== Metabolites in intestinal contents of female large yellow croaker (Larimichthys crocea) with low muscle elasticity, HILIC negative mode ==

Intestinal contents were taken from seven-month-old farmed large yellow croaker raised together on the same commercial feed. Fish were grouped by the elasticity of their dorsal muscle, measured with a texture analyser, and their sex was confirmed by a genetic marker. These are females from the low-elasticity group. Gut contents mix digesting feed, host secretions such as bile, shed cells and the resident microbes.

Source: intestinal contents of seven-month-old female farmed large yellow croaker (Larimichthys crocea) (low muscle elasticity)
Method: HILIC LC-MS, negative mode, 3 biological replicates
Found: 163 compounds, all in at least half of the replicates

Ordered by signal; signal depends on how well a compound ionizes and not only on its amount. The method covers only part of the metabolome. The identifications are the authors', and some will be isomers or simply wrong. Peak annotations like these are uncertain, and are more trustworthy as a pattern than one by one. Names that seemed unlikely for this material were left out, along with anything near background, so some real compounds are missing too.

1. Taurocholic acid
2. Docosahexaenoic acid
3. Linoleic acid
4. Phenylalanine
5. Leucine
6. Palmitic acid
7. Xanthine
8. Taurine
9. Taurochenodeoxycholic acid
10. Deoxyinosine
11. Lysine
12. Glutamic acid
13. Arachidonic acid
14. Tyrosine
15. Inosine
16. Glutamine
17. Uridine
18. Glycerophosphoethanolamine
19. Stearic acid
20. LPE 18:0
21. Proline
22. FA 22:5
23. Valine
24. Palmitoleic acid
25. Deoxyguanosine
26. Aspartic acid
27. Uracil
28. myo-Inositol
29. Methionine sulfoxide
30. Adenine
31. Cytidine
32. Citrulline
33. Pantothenic acid
34. Indole-3-carboxaldehyde
35. Tryptophan
36. LPE 16:0
37. FA 18:3
38. Cholesterol sulfate
39. Lactic acid
40. Xanthosine
41. FA 20:1
42. LPE 18:2
43. LPE 18:1
44. Serine
45. gamma-Glu-Cys
46. Myristic acid
47. Glycine
48. Deoxycytidine
49. Fructose
50. Malic acid
51. Citric acid
52. Gly-Leu
53. PE 18:0_18:2
54. Leu-Val
55. Pseudouridine
56. Glycerophosphoric acid
57. Ornithine
58. Pentadecanoic acid
59. Orotic acid
60. LPI 18:0
61. gamma-Glu-Glu
62. PE P-16:0/22:6
63. Cystine
64. dTMP
65. Asparagine
66. GMP
67. Gly-Phe
68. FA 24:1
69. Thr-Thr
70. dCMP
71. Lys-Ile
72. Thr-Gly
73. Glucose
74. N-Acetylneuraminic acid
75. Lys-Asp
76. Ile-Phe
77. Riboflavin
78. gamma-Glu-Phe
79. 2-Hydroxyglutaric acid
80. Thr-Leu
81. Glutathione disulfide
82. Dihydroorotic acid
83. N-Acetylaspartic acid
84. Gly-Val
85. Gly-Gly
86. Gly-Pro
87. Uric acid
88. UMP
89. Glutaric acid
90. Phenyllactic acid
91. Acetylglycine
92. PG 16:0_18:1
93. Val-His
94. Fumaric acid
95. PE 16:0_18:2
96. Tyr-Glu
97. Leu-Lys
98. Ile-Tyr
99. Pro-His
100. Ser-Lys
101. Urocanic acid
102. Asn-Leu
103. Phe-Gln
104. Gly-Ala
105. Lys-Lys
106. Ser-His
107. Carnosine
108. Ketoleucine
109. dGMP
110. Ribose 5-phosphate
111. PE 36:5
112. SM 32:1;O2
113. Val-Asp
114. Thr-Ala
115. Ala-Gln
116. 3-Methyl-2-oxobutanoic acid
117. N-Acetylglutamic acid
118. Lys-His
119. S-Adenosylhomocysteine
120. Phe-Thr
121. Ala-Asp
122. Thr-His
123. Ala-Phe
124. PI 38:6
125. Lauric acid
126. LPA 16:0
127. Phenylpyruvic acid
128. Phe-Phe
129. Trp-Glu
130. Asp-Leu
131. SM 34:1;O2
132. Pro-Asn
133. Ser-Phe
134. Ala-Tyr
135. Kynurenic acid
136. ADP
137. PC 38:5
138. Lys-Phe
139. Hydroxyisocaproic acid
140. dUMP
141. Glucuronic acid
142. PI 36:4
143. Tyr-Gly
144. Glu-Ala
145. Cystathionine
146. 2-Oxoglutaric acid
147. PE P-16:0/20:4
148. Sedoheptulose 7-phosphate
149. Val-Pro
150. 5'-Methylthioadenosine
151. Lys-Pro
152. PI 36:2
153. PI 36:5
154. Ribose 1-phosphate
155. Ala-Arg
156. 2-Aminobutyric acid
157. Tyr-Thr
158. Ser-Arg
159. Trp-Gly
160. Tyr-Lys
161. Ala-Trp
162. UDP-N-acetylglucosamine
163. Cysteine

Taurocholic acid leads the list and taurochenodeoxycholic acid is also prominent, which fits fish, whose bile acids are conjugated mainly to taurine; free taurine is high as well. Long-chain polyunsaturated fatty acids such as docosahexaenoic, linoleic and arachidonic acid rank high, along with free amino acids like phenylalanine, leucine and lysine that are released as dietary protein is digested. Purine breakdown products such as xanthine, inosine and deoxyinosine are also abundant.